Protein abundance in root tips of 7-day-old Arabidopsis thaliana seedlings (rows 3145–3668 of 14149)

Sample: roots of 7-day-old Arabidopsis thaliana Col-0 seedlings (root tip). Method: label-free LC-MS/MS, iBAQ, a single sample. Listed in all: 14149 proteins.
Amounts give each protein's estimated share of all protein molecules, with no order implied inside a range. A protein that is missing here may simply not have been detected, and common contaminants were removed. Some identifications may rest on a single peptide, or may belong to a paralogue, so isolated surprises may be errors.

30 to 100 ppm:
  AAE17, Probable acyl-activating enzyme 17, peroxisomal
  ABCB19, ABC transporter B family member 19
  ABCC14, ABC transporter C family member 14
  ABCI7, Protein ABCI7, chloroplastic
  ACA1, Calcium-transporting ATPase 1
  ACBP1, Acyl-CoA-binding domain-containing protein 1
  ACD11, Accelerated cell death 11
  ACER, Alkaline ceramidase
  ACR11, ACT domain-containing protein ACR11
  AERO2, Endoplasmic reticulum oxidoreductin-2
  AGM1, Arabinogalactan O-methyltransferase 1
  AHL13, AT-hook motif nuclear-localized protein 13
  AHL23, AT-hook motif nuclear-localized protein 23
  AHL29, AT-hook motif nuclear-localized protein 29
  AHL6, AT-hook motif nuclear-localized protein 6
  AHP3, Histidine-containing phosphotransfer protein 3
  AK2, Aspartokinase 2, chloroplastic
  AKR4C11, Aldo-keto reductase family 4 member C11
  AL1, PHD finger protein ALFIN-LIKE 1
  AL3, PHD finger protein ALFIN-LIKE 3
  AMC1, Metacaspase-1
  AMT1-1, Ammonium transporter 1 member 1
  ANNAT7, Annexin D7
  AP17, AP-2 complex subunit sigma
  APL2, Glucose-1-phosphate adenylyltransferase large subunit 2, chloroplastic
  APR3, 5'-adenylylsulfate reductase 3, chloroplastic
  ARGOS, Protein AUXIN-REGULATED GENE INVOLVED IN ORGAN SIZE
  ASA1, Anthranilate synthase alpha subunit 1, chloroplastic
  ASB1, Anthranilate synthase beta subunit 1, chloroplastic
  ASMT, Acetylserotonin O-methyltransferase
  At1g03210, Uncharacterized protein
  At1g04290, (thale cress) hypothetical protein
  At1g05660, Polygalacturonase
  At1g06200, Peptidase S24/S26A/S26B/S26C family protein
  At1g06620, 1-aminocyclopropane-1-carboxylate oxidase homolog 1
  At1g10380, non-specific serine/threonine protein kinase
  At1g11480, Eukaryotic translation initiation factor-like protein
  At1g12200, Flavin-containing monooxygenase FMO GS-OX-like 2
  At1g12650, rRNA biogenesis protein RRP36
  At1g13160, Protein SDA1
  At1g14450, NADH dehydrogenase [ubiquinone] 1 beta subcomplex subunit 3-B
  At1g15200, Pinin/SDK/MemA protein domain-containing protein
  At1g15540, 2-oxoglutarate-dependent dioxygenase-like protein
  At1g16860, Uncharacterized membrane protein At1g16860
  At1g18250, Thaumatin-like protein
  At1g19450, Sugar transporter ERD6-like 4
  At1g20370, F14O10.3 protein
  At1g20880, RNA-binding (RRM/RBD/RNP motifs) family protein
  At1g21010, (thale cress) hypothetical protein
  At1g21065, Uncharacterized protein At1g21065
  At1g21770, Acyl-CoA N-acyltransferases (NAT) superfamily protein
  At1g26450, Carbohydrate-binding X8 domain-containing protein
  At1g28580, GDSL esterase/lipase At1g28580
  At1g29040, 50S ribosomal protein L34
  At1g42440, At1g42440/F7F22_7
  At1g44800, WAT1-related protein At1g44800
  At1g48930, Endoglucanase 5
  At1g52370, Large ribosomal subunit protein uL22c
  At1g52780, RING-type E3 ubiquitin transferase
  At1g53070, Lectin-like protein At1g53070
  At1g54220, Dihydrolipoyllysine-residue acetyltransferase component 3 of pyruvate dehydrogenase complex, mitochondrial
  At1g59710, Actin cross-linking protein (DUF569)
  At1g60730, Probable aldo-keto reductase 5
  At1g65020, At1g65020
  At1g65220, W2 domain-containing protein
  At1g65570, Pectin lyase-like superfamily protein
  At1g67280, Probable lactoylglutathione lyase, chloroplastic
  At1g67360, REF/SRPP-like protein At1g67360
  At1g68680, At1g68680
  At1g69340, (thale cress) hypothetical protein
  At1g70570, Anthranilate phosphoribosyltransferase
  At1g72175, E3 ubiquitin-protein ligase RNF170-like protein (DUF 1232)
  At1g73650, Steroid 5-alpha reductase C-terminal domain-containing protein
  At1g75510, At1g75700
  At1g77540, Acetyltransferase At1g77540
  At1g77840, Probable eukaryotic translation initiation factor 5-2
  At1g79270, YTH domain-containing family protein
  At1g80550, Pentatricopeptide repeat-containing protein At1g80550, mitochondrial
  AT1G80620
  At2g01410, NHL domain-containing protein
  At2g01600, Putative clathrin assembly protein At2g01600
  At2g12400, Uncharacterized protein At2g12400
  At2g16760, Calcium-dependent phosphotriesterase superfamily protein
  At2g18400, Putative ribosomal protein L6
  At2g19385, At2g19385
  At2g20390, Cytochrome oxidase complex assembly protein
  At2g20560, J domain-containing protein
  At2g23090, Uncharacterized protein At2g23090
  At2g25800, (thale cress) hypothetical protein
  At2g28360, SIT4 phosphatase-associated family protein
  At2g28430, At2g28430/T1B3.5
  At2g31710, Vacuolar ATPase assembly integral membrane protein VMA21 homolog
  At2g31725, (thale cress) hypothetical protein
  At2g33255, Haloacid dehalogenase-like hydrolase domain-containing protein At2g33255
  At2g33585, Subtilisin-like protease
  At2g36930, Expressed protein
  At2g37400, Uncharacterized protein
  At2g39630, Nucleotide-diphospho-sugar transferases superfamily protein
  At2g44525, NADH dehydrogenase [ubiquinone] 1 alpha subcomplex assembly factor 3
  At2g44640, Expressed protein
  At2g45990, Ribosomal RNA small subunit methyltransferase G
  At2g46780, RRM domain-containing protein
  AT3G01740
  At3g01800, Ribosome-recycling factor, chloroplastic
  At3g03070, NADH dehydrogenase [ubiquinone] iron-sulfur protein 6, mitochondrial
  At3g04820, Pseudouridine synthase family protein
  At3g06530, Uncharacterized protein At3g06530
  At3g07010, Probable pectate lyase 8
  At3g07660, Flocculation protein (DUF1296)
  At3g08780, AT3g08780/F17O14_25
  At3g09890, (thale cress) hypothetical protein
  At3g10780, Transmembrane emp24 domain-containing protein p24delta6
  AT3G11450
  At3g13560, Glucan endo-1,3-beta-glucosidase 4
  At3g13940, DNA binding / DNA-directed RNA polymerase
  At3g14920, Peptide N-acetyl-beta-D-glucosaminyl asparaginase amidase A N-terminal domain-containing protein
  At3g15180, ARM repeat superfamily protein
  At3g15980, Coatomer subunit beta'-3
  At3g23175, HR-like lesion-inducing protein-like protein
  At3g23180, HR-like lesion-inducing protein
  At3g23190, (thale cress) hypothetical protein
  AT3G23570
  At3g25290, Cytochrome b561 and DOMON domain-containing protein At3g25290
  At3g25940, DNA-directed RNA polymerase subunit
  At3g26560, Probable pre-mRNA-splicing factor ATP-dependent RNA helicase DEAH5
  At3g28720, (thale cress) hypothetical protein
  At3g30841, Metalloenzyme domain-containing protein
  At3g44150, Expp1 protein
  At3g48380, Probable Ufm1-specific protease
  At3g49601, Pre-mRNA-splicing factor
  AT3G49800
  AT3G49990
  At3g50300, HXXXD-type acyl-transferase family protein
  At3g51130, PHAF1 protein At3g51130
  At3g51140, DnaJ (DUF3353)
  At3g51980, Nucleotide exchange factor Fes1 domain-containing protein
  At3g53650, Histone H2B.8
  AT3G54200
  At3g55020, Ypt/Rab-GAP domain of gyp1p superfamily protein
  At3g55140, Pectate lyase
  At3g57340, J domain-containing protein
  At3g57990, Uncharacterized protein
  At3g58600, Adaptin ear-binding coat-associated protein 1 NECAP-1
  At3g59840, Allyl alcohol dehydrogenase-like protein
  At3g60340, Palmitoyl-protein thioesterase 1
  At3g61080, Protein-ribulosamine 3-kinase, chloroplastic
  At3g61200, Thioesterase domain-containing protein
  At3g63000, NPL4-like protein 1
  At4g01560, MEE49
  At4g02340, soluble epoxide hydrolase
  At4g02400, U3 ribonucleoprotein (Utp) family protein
  At4g03020, Transducin family protein
  At4g04940, Transducin family protein / WD-40 repeat family protein
  At4g05150, Uncharacterized protein AT4g05150
  At4g08320, TPR8
  At4g08350, Putative transcription elongation factor SPT5 homolog 1
  At4g10050, Protein phosphatase methylesterase 1
  At4g12130, Putative transferase At4g12130, mitochondrial
  AT4G14000
  At4g15640, Adenylyl cyclase
  At4g17260, L-lactate dehydrogenase
  At4g17280, Cytochrome b561 and DOMON domain-containing protein At4g17280
  At4g18905, Transducin/WD40 repeat-like superfamily protein
  At4g23420, NAD(P)-binding Rossmann-fold superfamily protein
  At4g23470, PLAC8 family protein
  At4g24780, Probable pectate lyase 18
  At4g24805, (thale cress) hypothetical protein
  At4g25680, PPPDE domain-containing protein
  At4g26620, Sucrase-like protein
  At4g27120, DDRGK domain-containing protein 1
  At4g27270, Probable NAD(P)H dehydrogenase (quinone) FQR1-like 1
  At4g29490, Xaa-Pro dipeptidase
  At4g29700, Uncharacterized protein
  At4g30600, AT4g30600/F17I23_60
  At4g31140, Glucan endo-1,3-beta-glucosidase 5
  At4g32940, Vacuolar-processing enzyme gamma-isozyme
  At4g34150, At4g34150
  At4g34920, Phosphatidylinositol-specific phospholipase C X domain-containing protein
  At4g35360, Pantothenate kinase
  At4g37660, AT4g37660/F19F18_150
  AT4G38350
  At4g38930, Ubiquitin fusion degradation UFD1 family protein
  At4g38980, Uncharacterized protein At4g38980
  At4g39820, Uncharacterized protein At4g39820
  At4g40042, Signal peptidase complex subunit 1
  At5g02560, Probable histone H2A.4
  AT5G06260
  At5g08420, KRR1 small subunit processome component
  At5g09390, OCRE domain-containing protein
  At5g09620, Octicosapeptide/Phox/Bem1p family protein
  At5g10460, At5g10460
  At5g10770, Aspartyl protease family protein At5g10770
  At5g11500, NFACT RNA-binding domain-containing protein
  At5g11890, EMB3135
  At5g14050, U3 small nucleolar RNA-associated protein 18 homolog
  At5g14430, Probable methyltransferase PMT9
  At5g14790, TOG domain-containing protein
  At5g15640, Mitochondrial substrate carrier family protein
  At5g16040, At5g16040
  At5g16870, peptidyl-tRNA hydrolase
  At5g22100, Probable RNA 3'-terminal phosphate cyclase-like protein
  At5g24460, Uncharacterized protein
  At5g26110, non-specific serine/threonine protein kinase
  At5g27990, Pre-rRNA-processing protein TSR2
  At5g30495, Fcf2 pre-rRNA processing protein
  At5g35180, ENHANCED DISEASE RESISTANCE protein (DUF1336)
  AT5G37480
  AT5G38720
  At5g38940, Germin-like protein subfamily 1 member 11
  At5g40190, RNA ligase/cyclic nucleotide phosphodiesterase family protein
  AT5G43100
  AT5G43460
  At5g45920, GDSL esterase/lipase At5g45920
  At5g46230, Uncharacterized protein At5g46230
  At5g47570, NADH dehydrogenase [ubiquinone] 1 beta subcomplex subunit 8, mitochondrial
  At5g47730, CRAL-TRIO domain-containing protein
  AT5G47950
  At5g48335, At5g48335
  At5g55140, Large ribosomal subunit protein uL30m
  At5g56260, Putative 4-hydroxy-4-methyl-2-oxoglutarate aldolase 3
  At5g57950, PDZ domain-containing protein
  At5g58100, Transmembrane protein
  At5g58800, Probable NAD(P)H dehydrogenase (quinone) FQR1-like 3
  At5g59870, Probable histone H2A.7
  At5g64380, fructose-bisphosphatase
  ATEXO70D2
  ATHB-9, Homeobox-leucine zipper protein ATHB-9
  BAK1, BRASSINOSTEROID INSENSITIVE 1-associated receptor kinase 1
  BAM1, Beta-amylase 1, chloroplastic
  BAT1, Brassinosteroid-related acyltransferase 1
  BBR, E3 ubiquitin ligase BIG BROTHER-related
  BCAT6, Branched-chain-amino-acid aminotransferase 6
  BCE2, Lipoamide acyltransferase component of branched-chain alpha-keto acid dehydrogenase complex, mitochondrial
  BGAL10, Beta-galactosidase 10
  BIG, Auxin transport protein BIG
  BOLA1, Protein BOLA1, chloroplastic
  BOLA2, Protein BOLA2
  BSK2, Serine/threonine-protein kinase BSK2
  BXL6, Probable beta-D-xylosidase 6
  BZIP16, bZIP transcription factor 16
  CALS9, Callose synthase 9
  CAR7, Protein C2-DOMAIN ABA-RELATED 7
  CBL3, Calcineurin B-like protein 3
  CBSCBSPB3, CBS domain-containing protein CBSCBSPB3
  CCR4-1, Carbon catabolite repressor protein 4 homolog 1
  CDKB1-1, Cyclin-dependent kinase B1-1
  CID10, Polyadenylate-binding protein-interacting protein 10
  CID4, Polyadenylate-binding protein-interacting protein 4
  CLASP, CLIP-associated protein
  clpP1, Chloroplastic ATP-dependent Clp protease proteolytic subunit 1
  CLPR4, ATP-dependent Clp protease proteolytic subunit-related protein 4, chloroplastic
  CLPS3, Protein CLP1 homolog
  CLPT2, ATP-dependent Clp protease ATP-binding subunit CLPT2, chloroplastic
  COG3, Conserved oligomeric Golgi complex subunit 3
  COG8, Conserved oligomeric Golgi complex subunit 8
  COX1, Cytochrome c oxidase subunit 1
  COX6A, Cytochrome c oxidase subunit 6a, mitochondrial
  CpNIFS3, Probable L-cysteine desulfhydrase, chloroplastic
  CRWN4, Protein CROWDED NUCLEI 4
  CRYD, Cryptochrome DASH, chloroplastic/mitochondrial
  CSLD3, Cellulose synthase-like protein D3
  CSN2, COP9 signalosome complex subunit 2
  CSN6B, COP9 signalosome complex subunit 6b
  CTN, Splicing factor Cactin
  CUL3A, Cullin-3A
  CURT1D, Protein CURVATURE THYLAKOID 1D, chloroplastic
  CYCLASE2, Cyclase-like protein 2
  CYP71B2, Cytochrome P450 71B2
  CYP75B1, Flavonoid 3'-monooxygenase
  DER2.1, Derlin-2.1
  DF1, Trihelix transcription factor DF1
  DFC, Protein DOWNSTREAM OF FLC
  DGS1, Protein DGS1, mitochondrial
  DHNAT1, 1,4-dihydroxy-2-naphthoyl-CoA thioesterase 1
  DJ1F, DJ-1 protein homolog F
  DOT2, SART-1 family protein DOT2
  DXR, 1-deoxy-D-xylulose 5-phosphate reductoisomerase, chloroplastic
  E1-BETA-2, Pyruvate dehydrogenase E1 component subunit beta-3, chloroplastic
  EIF3B-2
  ELD1, Glycosyltransferase-like KOBITO 1
  ELF5A-1, Eukaryotic translation initiation factor 5A-1
  ELP1, Elongator complex protein 1
  EMB1796, Pentatricopeptide repeat-containing protein At3g49240, mitochondrial
  ENODL18, Early nodulin-like protein 18
  ENT1, Equilibrative nucleotide transporter 1
  ERD3, Probable methyltransferase PMT21
  ERDJ2B, DnaJ protein ERDJ2B
  ERF1-3, Eukaryotic peptide chain release factor subunit 1-3
  EXO70A1, Exocyst complex component EXO70A1
  EXO84B, Exocyst complex component EXO84B
  FER, Receptor-like protein kinase FERONIA
  FEY, Dehydrogenase/reductase SDR family member FEY
  FIM5, Fimbrin-5
  FIP37, FKBP12-interacting protein of 37 kDa
  FKBP42, Peptidyl-prolyl cis-trans isomerase FKBP42
  FLA11, Fasciclin-like arabinogalactan protein 11
  FLA18, Fasciclin-like arabinogalactan protein 18
  FTIP4, FT-interacting protein 4
  FTSH1, ATP-dependent zinc metalloprotease FTSH 1, chloroplastic
  FTSH2, ATP-dependent zinc metalloprotease FTSH 2, chloroplastic
  FTSZ2-1, Cell division protein FtsZ homolog 2-1, chloroplastic
  FYPP1, Phytochrome-associated serine/threonine-protein phosphatase 1
  GATA, Glutamyl-tRNA(Gln) amidotransferase subunit A, chloroplastic/mitochondrial
  GB210, Nuclear pore complex protein GP210
  GDPD2, Glycerophosphodiester phosphodiesterase GDPD2
  GET3C, ATPase GET3C
  GGCT2;3, Gamma-glutamylcyclotransferase 2-3
  GGT3, Glutathione hydrolase 3
  GLP10, Germin-like protein subfamily 2 member 4
  GLYI4, Glyoxylase I 4
  GMII, Alpha-mannosidase 2
  GPX1, Phospholipid hydroperoxide glutathione peroxidase 1, chloroplastic
  GPX3, Probable glutathione peroxidase 3, mitochondrial
  GRP23, Pentatricopeptide repeat-containing protein At1g10270
  GSTL1, Glutathione S-transferase L1
  GSTT1, Glutathione S-transferase T1
  GTS1, WD repeat-containing protein GTS1
  HCC1, Protein SCO1 homolog 1, mitochondrial
  HEXO1, Beta-hexosaminidase 1
  HIPL1, HIPL1 protein
  HPAT2, Hydroxyproline O-arabinosyltransferase 2
  HPAT3, Hydroxyproline O-arabinosyltransferase 3
  HPCA1, Leucine-rich repeat receptor protein kinase HPCA1
  HSP21.7, 21.7 kDa class VI heat shock protein
  HYH, Transcription factor HY5-like
  ICDH, Peroxisomal isocitrate dehydrogenase [NADP]
  IGMT4, Indole glucosinolate O-methyltransferase 4
  ILL1, IAA-amino acid hydrolase ILR1-like 1
  ILL2, IAA-amino acid hydrolase ILR1-like 2
  IPK, Isopentenyl phosphate kinase
  IQD2, Protein IQ-DOMAIN 2
  IQD31, Protein IQ-DOMAIN 31
  ITPK4, Inositol 1,3,4-trisphosphate 5/6-kinase 4
  IWS1, Protein IWS1 homolog 1
  KAT1, 3-ketoacyl-CoA thiolase 1, peroxisomal
  KDSA2, 2-dehydro-3-deoxyphosphooctonate aldolase 2
  KEU, SNARE-interacting protein KEULE
  KIN11, SNF1-related protein kinase catalytic subunit alpha KIN11
  KIN13B, Kinesin-like protein KIN-13B
  KINB2, SNF1-related protein kinase regulatory subunit beta-2
  LARP1C, La-related protein 1C
  LARP6A, La-related protein 6A
  LCMT1, Leucine carboxyl methyltransferase 1 homolog
  LGALDH, L-galactose dehydrogenase
  LIG1, DNA ligase 1
  MAEA, Protein MAEA homolog
  MAP1C, Methionine aminopeptidase 1C, chloroplastic/mitochondrial
  MCM2, DNA replication licensing factor MCM2
  MCM4, DNA replication licensing factor MCM4
  MDAR4, Monodehydroascorbate reductase 4, peroxisomal
  MEE23, Monolignol oxidoreductase AtBBE-like 15
  MHK, Serine/threonine-protein kinase MHK
  MIRO2, Mitochondrial Rho GTPase 2
  MKK5, Mitogen-activated protein kinase kinase 5
  MLP43, MLP-like protein 43
  MNS1, Mannosyl-oligosaccharide 1,2-alpha-mannosidase MNS1
  MOCS3, Adenylyltransferase and sulfurtransferase MOCS3
  MOR1, Protein MOR1
  MPK3, Mitogen-activated protein kinase 3
  MSRA5, Peptide methionine sulfoxide reductase A5
  NAPRT1, Nicotinate phosphoribosyltransferase 1
  NAT6, Nucleobase-ascorbate transporter 6
  NIC1, Nicotinamidase 1
  NOB1, RNA-binding NOB1-like protein
  NRPA1, DNA-directed RNA polymerase I subunit 1
  NRPA2, DNA-directed RNA polymerase I subunit 2
  NRPB1, DNA-directed RNA polymerase II subunit RPB1
  NRPB10, DNA-directed RNA polymerases II, IV and V subunit 10
  NUDT19, Nudix hydrolase 19, chloroplastic
  NUDT7, Nudix hydrolase 7
  OEP7, Outer envelope membrane protein 7
  OFUT15, O-fucosyltransferase 15
  OVA6, Proline--tRNA ligase, chloroplastic/mitochondrial
  PA200, Proteasome activator subunit 4
  PAB5, Polyadenylate-binding protein 5
  PABN2, Polyadenylate-binding protein 2
  PAP2, Probable plastid-lipid-associated protein 2, chloroplastic
  PAT24, Protein S-acyltransferase 24
  PATL5, Patellin-5
  PATL6, Patellin-6
  PATROL1, Protein unc-13 homolog
  PBB2, Proteasome subunit beta type-7-B
  PDAT1, Phospholipid:diacylglycerol acyltransferase 1
  PDPK1, 3-phosphoinositide-dependent protein kinase 1
  PDS5A, Sister chromatid cohesion protein PDS5 homolog A
  PECT1, Ethanolamine-phosphate cytidylyltransferase
  PEP, RNA-binding KH domain-containing protein PEPPER
  PER60, Peroxidase 60
  PER61, Probable peroxidase 61
  PER66, Peroxidase 66
  PEX5, Peroxisome biogenesis protein 5
  PFD3, Prefoldin subunit 3
  PFD5, Prefoldin subunit 5
  PFK1, ATP-dependent 6-phosphofructokinase 1
  PGL4, Probable 6-phosphogluconolactonase 4
  PGPS1, CDP-diacylglycerol--glycerol-3-phosphate 3-phosphatidyltransferase 1, chloroplastic/mitochondrial
  PIMT1, Protein-L-isoaspartate O-methyltransferase 1
  PLP3B, Thioredoxin domain-containing protein PLP3B
  PME46, Probable pectinesterase/pectinesterase inhibitor 46
  POSF21, Probable transcription factor PosF21
  PP2A8, Protein PHLOEM PROTEIN 2-LIKE A8
  PPA4, Soluble inorganic pyrophosphatase 4
  PPAN, Peter Pan-like protein
  PPOX1, Protoporphyrinogen oxidase 1, chloroplastic
  PRS3, Ribose-phosphate pyrophosphokinase 3, chloroplastic
  PSD3, Phosphatidylserine decarboxylase proenzyme 3
  PSRP2, Small ribosomal subunit protein cS22
  PUX1, Plant UBX domain-containing protein 1
  PUX3, Plant UBX domain-containing protein 3
  PVA22, Vesicle-associated protein 2-2
  PVA42, Vesicle-associated protein 4-2
  PXG4, Probable peroxygenase 4
  QQT2, GPN-loop GTPase QQT2
  QS, Quinolinate synthase, chloroplastic
  RABA1A, Ras-related protein RABA1a
  RABA1D, Ras-related protein RABA1d
  RABD1, Ras-related protein RABD1
  RABE1A, Ras-related protein RABE1a
  RABE1D, Ras-related protein RABE1d
  RBSK, Ribokinase
  RDL2, Probable cysteine protease RDL2
  RDL3, Probable cysteine protease RDL3
  REP, Rab escort protein 1
  RGGA, RGG repeats nuclear RNA binding protein A
  RH12, DEAD-box ATP-dependent RNA helicase 12
  RH20, DEAD-box ATP-dependent RNA helicase 20
  RH29, Putative DEAD-box ATP-dependent RNA helicase 29
  RH35, DEAD-box ATP-dependent RNA helicase 35
  RH40, DEAD-box ATP-dependent RNA helicase 40
  RID2, 18S rRNA (guanine-N(7))-methyltransferase RID2
  RLK902, Probable inactive receptor kinase RLK902
  RMD5, Protein RMD5 homolog
  RPI1, Probable ribose-5-phosphate isomerase 1
  rpl14, Large ribosomal subunit protein uL14c
  rpl16, Large ribosomal subunit protein uL16c
  RPL2-C, Large ribosomal subunit protein uL2my, C-terminal part
  RPN8B, 26S proteasome non-ATPase regulatory subunit 7 homolog B
  RPS26A, Small ribosomal subunit protein eS26y
  rps3, Small ribosomal subunit protein uS3c
  RPSaB, Small ribosomal subunit protein uS2y
  RRP41, Exosome complex component RRP41 homolog
  RTNLB5, Reticulon-like protein B5
  S-RBP11, Small RNA-binding protein 11, chloroplastic
  S8H, Scopoletin 8-hydroxylase
  SAE2, SUMO-activating enzyme subunit 2
  SCL30, Serine/arginine-rich SC35-like splicing factor SCL30
  SCPL24, Serine carboxypeptidase 24
  SCPL45, Serine carboxypeptidase-like 45
  SCPL48, Serine carboxypeptidase-like 48
  SDN3, Small RNA degrading nuclease 3
  SDR2b, Short-chain dehydrogenase/reductase 2b
  SEC10a, Exocyst complex component SEC10a
  SEC15B, Exocyst complex component SEC15B
  SEC23A, Protein transport protein SEC23 A
  SEC23D, Protein transport protein SEC23 D
  SEC5A, Exocyst complex component SEC5A
  SEC6, Exocyst complex component SEC6
  SEC61G3, Protein transport protein Sec61 subunit gamma-3
  SF1, Splicing factor-like protein 1
  SG1, protein SLOW GREEN 1, chloroplastic
  SGPP, Haloacid dehalogenase-like hydrolase domain-containing protein Sgpp
  SH3P3, SH3 domain-containing protein 3
  SKS1, Monocopper oxidase-like protein SKS1
  SMD3A, Small nuclear ribonucleoprotein SmD3a
  SMU1, Suppressor of mec-8 and unc-52 protein homolog 1
  SNX1, Sorting nexin 1
  SOT17, Cytosolic sulfotransferase 17
  SQS1, Squalene synthase 1
  SR30, Serine/arginine-rich splicing factor SR30
  SRF7, Protein STRUBBELIG-RECEPTOR FAMILY 7
  SRK2G, Serine/threonine-protein kinase SRK2G
  SRP14, Signal recognition particle 14 kDa protein
  STP1, Sugar transport protein 1
  SUC1, Sucrose transport protein SUC1
  SURF1, Surfeit locus protein 1
  SWA2, Protein SLOW WALKER 2
  SYP32, Syntaxin-32
  TET8, Tetraspanin-8
  TFIIS, Transcription elongation factor TFIIS
  TMN10, Transmembrane 9 superfamily member 10
  TOM2AH1, Tetraspanin-20
  TOZ, Protein TORMOZ EMBRYO DEFECTIVE
  TPR2
  TPS5, Alpha,alpha-trehalose-phosphate synthase [UDP-forming] 5
  TRS130, Trafficking protein particle complex II-specific subunit 130 homolog
  TRX9, Thioredoxin H9
  TS2, Threonine synthase 2, chloroplastic
  U1A, U1 small nuclear ribonucleoprotein A
  U2B'', U2 small nuclear ribonucleoprotein B''
  UBC3, Ubiquitin-conjugating enzyme E2 3
  UBP24, Ubiquitin carboxyl-terminal hydrolase 24
  UBP3, Ubiquitin carboxyl-terminal hydrolase 3
  UEV1A, Ubiquitin-conjugating enzyme E2 variant 1A
  UGE5, UDP-glucose 4-epimerase 5
  UGT71C5, UDP-glycosyltransferase 71C5
  UGT74C1, UDP-glycosyltransferase 74C1
  UGT76C5, UDP-glycosyltransferase 76C5
  UGT76E9, UDP-glycosyltransferase 76E9
  UGT78D1, Flavonol-3-O-rhamnosyltransferase
  URE, Urease
  VAC14, Protein VAC14 homolog
  VAMP727, Vesicle-associated membrane protein 727
  VCL1, Protein VACUOLELESS1
  VPS11, Vacuolar protein-sorting-associated protein 11 homolog
  VPS32.2, Vacuolar protein sorting-associated protein 32 homolog 2
  VPS51, Vacuolar protein sorting-associated protein 51 homolog
  WAV2, Alpha/beta hydrolase domain-containing protein WAV2
  WAVH2, Probable E3 ubiquitin-protein ligase WAVH2
  XDH1, Xanthine dehydrogenase 1
  XXT1, Xyloglucan 6-xylosyltransferase 1
  YBEY, Endoribonuclease YBEY, chloroplastic
  YIP4B, Protein YIP4b
  ZFWD2, Zinc finger CCCH domain-containing protein 63

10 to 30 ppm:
  ARA1, L-arabinokinase
  ASP4, Aspartate aminotransferase, cytoplasmic isozyme 2
  At1g17350, Probable complex I intermediate-associated protein 30
  At5g35200, Putative clathrin assembly protein At5g35200
  CHMP1B, ESCRT-related protein CHMP1B
  GNL1, ARF guanine-nucleotide exchange factor GNL1
  HEME2, Uroporphyrinogen decarboxylase 2, chloroplastic
  MAA3, Probable helicase MAGATAMA 3
  MPP10, M phase phosphoprotein 10
  NUP205, Nuclear pore complex protein NUP205
  TFCE, Tubulin-folding cofactor E